TG 20:5_36:3

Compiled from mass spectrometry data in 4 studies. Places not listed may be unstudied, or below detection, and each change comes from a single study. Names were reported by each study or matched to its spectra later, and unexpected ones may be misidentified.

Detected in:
- blood serum (Homo sapiens) | 1 study
- blood plasma (Homo sapiens) | 1 study
- breast cancer cell lines (Homo sapiens) | 1 study
- EO771 cells (Mus musculus) | 1 study

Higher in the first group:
- palmitoleic acid (5 µM, 2 days) vs DMSO — mouse EO771 breast cancer cells — 2.9× (n=3)